# PA 18:1_22:6

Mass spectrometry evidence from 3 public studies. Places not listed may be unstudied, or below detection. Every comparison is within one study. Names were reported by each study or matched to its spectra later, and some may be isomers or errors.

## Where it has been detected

* 786-O xenograft tumor (Homo sapiens with Mus musculus)	1 study
* heart (Mus musculus)	1 study
* skin wound (Mus musculus)	1 study